Title: S-(2-Carboxyethyl)cysteine

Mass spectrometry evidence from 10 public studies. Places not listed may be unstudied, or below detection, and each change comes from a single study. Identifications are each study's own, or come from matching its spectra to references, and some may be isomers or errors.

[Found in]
  blood plasma (Homo sapiens) | 3 studies
  blood serum (Homo sapiens) | 2 studies
  urine (Homo sapiens) | 1 study
  feces (Homo sapiens) | 1 study
  MSIE cells (Mus musculus) | 1 study
  placenta (Mus musculus) | 1 study
  blood serum (Mus musculus) | 1 study

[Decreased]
  blood serum of 87-week-old female C57BL/6J mice; calorie restriction (fasted overnight) vs ad libitum feeding (not fasted): 1.6x (n=8)